**Metabolites detected in goat rumen fluid by negative-mode reverse-phase LC-MS**

Rumen fluid was collected from lactating dairy goats fed alfalfa silage, either uninoculated or inoculated with the homofermentative lactic acid bacterium Lactiplantibacillus plantarum BX62. The inoculant is meant to improve fermentation of the silage. The rumen is a fermentation chamber in which microbes break down plant fibre, protein and phenolic compounds into volatile fatty acids and other products. Metabolites were extracted and analysed by untargeted reverse-phase liquid chromatography–mass spectrometry in negative ion mode.

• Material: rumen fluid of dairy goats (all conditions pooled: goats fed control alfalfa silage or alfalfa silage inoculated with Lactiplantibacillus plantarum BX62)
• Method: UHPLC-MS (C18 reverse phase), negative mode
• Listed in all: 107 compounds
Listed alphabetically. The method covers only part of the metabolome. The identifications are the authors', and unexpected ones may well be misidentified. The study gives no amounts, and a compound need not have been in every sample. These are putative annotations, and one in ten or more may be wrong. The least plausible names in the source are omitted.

• 2-Aminobutyric acid
• 2-Hydroxy-3-methylbutyric acid
• 2-Hydroxybutyric acid
• 2-Oxobutanoic acid
• 3-Hydroxybutyric acid
• 3-Methyl-2-oxobutanoic acid
• 3-Methyl-2-oxovaleric acid
• 3-Ureidopropionic acid
• 4-Hydroxybenzoic acid
• 4-Hydroxyphenylacetic acid
• Ala-Gly
• Alanine
• Allantoin
• alpha-Linolenic acid
• Arabitol
• Azelaic acid
• Benzoic acid
• Butyric acid
• Capric acid
• Caprylic acid
• cis-Aconitic acid
• Citrulline
• Cytidine
• Deoxycholic acid
• Deoxyuridine
• Dihydroferulic acid
• Dihydroorotic acid
• Dimethylglycine
• Ferulic acid
• Fumaric acid
• Glu-Glu
• Glutamic acid
• Glyceric acid
• Glycerophosphoethanolamine
• Glycerophosphoglycerol
• Glycine
• Glycolic acid
• Heptadecanoic acid
• Hippuric acid
• Hydroxyisocaproic acid
• Hydroxyphenyllactic acid
• Indole-3-acetic acid
• Indole-3-carboxaldehyde
• Indole-3-propionic acid
• Indolelactic acid
• Isocitric acid
• Isoleucine
• Isovaleric acid
• Lactic acid
• Lauric acid
• Leu-Ala
• Lignoceric acid
• LPE 18:2
• LPG 16:0
• LPG 18:1
• LPG 18:2
• Malonic acid
• Methionine
• Methionine sulfoxide
• Methylmalonic acid
• Mevalonic acid
• myo-Inositol
• Myristic acid
• Myristoleic acid
• N-Acetylalanine
• N-Acetylasparagine
• N-Acetylaspartic acid
• N-Acetylglutamine
• N-Acetylleucine
• N-Acetylmethionine
• N-Acetylneuraminic acid
• N-Acetylphenylalanine
• N-Acetylvaline
• N2-Acetylornithine
• Nonanoic acid
• Orotic acid
• Oxalic acid
• Palmitic acid
• Palmitoleic acid
• Pantothenic acid
• Pentadecanoic acid
• Phenol
• Phenylacetic acid
• Phenyllactic acid
• Pipecolic acid
• Pro-Asp
• Proline
• Propionic acid
• Pseudouridine
• Pyridoxine
• Pyroglutamic acid
• Pyruvic acid
• Quinic acid
• Rhamnose
• Salicylic acid
• Ser-Pro
• Succinic acid
• Taurine
• Thr-Pro
• Thr-Thr
• Thymidine
• Thymine
• Uracil
• Uridine
• Urocanic acid
• Valine
• Xanthosine

The list combines both diets and carries no amounts. It includes volatile fatty acids (propionic, butyric and isovaleric acid) and branched-chain keto and hydroxy acids that arise from microbial amino-acid fermentation. Plant-derived phenolic acids such as ferulic, dihydroferulic and 4-hydroxybenzoic acid appear alongside tryptophan-derived indoles such as indole-3-propionic and indole-3-acetic acid, consistent with microbial breakdown of forage.